# Methyl octanoate

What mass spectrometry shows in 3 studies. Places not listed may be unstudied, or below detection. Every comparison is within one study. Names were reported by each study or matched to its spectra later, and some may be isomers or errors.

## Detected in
sebum (Homo sapiens); 1 study
wine (Vitis vinifera with Saccharomyces cerevisiae with Torulaspora delbrueckii with Lachancea thermotolerans with Pichia kluyveri with Metschnikowia pulcherrima with Starmerella bacillaris with Kazachstania aerobia); 1 study

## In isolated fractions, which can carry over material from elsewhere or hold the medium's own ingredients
adipocytes, culture medium (Mus musculus); 1 study

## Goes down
Zeb1 overexpression vs control, in adipocytes after co-culture with breast cancer cells [culture medium of mouse 3T3-derived cancer-associated adipocytes previously co-cultured with EO771 breast cancer cells]: 3.3× (n=6)
Zeb1 overexpression vs control [culture medium of mouse 3T3-derived adipocytes previously co-cultured with EO771 breast cancer cells]: 3.3× (n=3)
Zeb1 overexpression vs control, both with A939572 [culture medium of mouse 3T3-derived adipocytes previously co-cultured with EO771 breast cancer cells]: 3.2× (n=3)